Title: PG 36:3

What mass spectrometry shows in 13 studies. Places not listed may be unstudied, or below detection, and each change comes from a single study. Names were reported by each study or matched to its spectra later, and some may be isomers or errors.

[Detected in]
- fruit (Fragaria x ananassa) — 1 study
- Huh7 cells (Homo sapiens) — 1 study
- heart left ventricle (Homo sapiens) — 1 study
- A549 cells (Homo sapiens) — 1 study
- root (Medicago sativa) — 1 study
- gastrocnemius muscle (Mus musculus) — 1 study
- heart (Mus musculus) — 1 study
- brown adipose tissue (Mus musculus) — 1 study
- liver (Mus musculus) — 1 study
- cultured cells (Sulfitobacter sp.) — 1 study
- oocytes (Sus scrofa) — 1 study
- flower (Vitex negundo) — 1 study
- stem (Vitex negundo) — 1 study
- leaf (Vitex negundo) — 1 study
- ocean water column (microbial community) — 1 study

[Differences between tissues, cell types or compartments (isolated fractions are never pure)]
- Vitex negundo; stem vs leaf: 1.6× lower (n=3)